Cer 18:1;O2/16:0;(2OH)

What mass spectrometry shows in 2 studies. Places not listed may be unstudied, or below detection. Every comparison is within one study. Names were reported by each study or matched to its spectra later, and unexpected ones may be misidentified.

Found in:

  epidermis (Mus musculus)  1 study
  skin (Mus musculus)  1 study
  feces (Mus musculus)  1 study

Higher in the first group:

  Fatp4 knockout vs heterozygous control [ceramide fraction of free lipids from epidermis of newborn mice]: 1.9× (n=4)